**PC P-36:5**

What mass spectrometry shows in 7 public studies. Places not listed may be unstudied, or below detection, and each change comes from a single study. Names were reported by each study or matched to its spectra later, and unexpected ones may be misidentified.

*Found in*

- blood serum (Homo sapiens)	2 studies
- blood plasma (Homo sapiens)	2 studies
- skeletal muscle (Homo sapiens)	1 study
- heart left ventricle (Homo sapiens)	1 study
- colon (Macaca fascicularis)	1 study